== LPI 18:3 ==

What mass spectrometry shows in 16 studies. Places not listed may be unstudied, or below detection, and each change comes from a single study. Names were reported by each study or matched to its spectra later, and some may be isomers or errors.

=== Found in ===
- wing (Bombyx mori) [1 study]
- whole organism (Bombyx mori) [1 study]
- feces (Bos taurus) [1 study]
- rectal contents (Bos taurus) [1 study]
- leaf (Camellia sinensis) [1 study]
- inflorescence (Cannabis sativa) [1 study]
- leaf (Chimonobambusa quadrangularis) [1 study]
- leaf (Epimedium brevicornu) [1 study]
- leaf (Epimedium brevicornu with Aspergillus cristatus) [1 study]
- blood serum (Homo sapiens) [1 study]
- shoot (Lavandula angustifolia) [1 study]
- bud (Lycium barbarum) [1 study]
- flower bud (Malus domestica) [1 study]
- leaf (Nicotiana tabacum) [1 study]
- developing grain (Oryza sativa) [1 study]
- leaf (Oryza sativa) [1 study]
- root (Prunus mume with Prunus persica) [1 study]
- root (Prunus mume) [1 study]

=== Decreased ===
- dehulled developing grains from inferior spikelets of field-grown rice; elevated temperature vs ambient, inferior spikelets at 15 days after flowering: 2x (n=6)
- dehulled developing grains from superior spikelets of field-grown rice; elevated temperature vs ambient, superior spikelets at 15 days after flowering: 1.9x (n=6)
- leaves of field-grown rice during grain filling; elevated temperature vs ambient, 15 days after flowering: 3.4x (n=6)
- leaves of field-grown rice during grain filling; elevated temperature vs ambient, 30 days after flowering: 1.7x (n=6)
- leaves of field-grown rice during grain filling; 30 vs 15 days after flowering, ambient temperature: 8.5x (n=6)
- Epimedium brevicornu leaf material for solid-state fermentation; after vs before solid-state fermentation with Aspergillus cristatus: 5.1x (n=3)
- fresh-cut leaf midribs of iceberg lettuce (Lactuca sativa); 5 days of storage at 7 °C vs just after cutting, fast-browning cultivar: 2.7x (n=5)

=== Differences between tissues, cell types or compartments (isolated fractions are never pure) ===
- Oryza sativa developing grain; superior vs inferior spikelet grains, ambient, 15 days after flowering: 1.5x lower (n=6)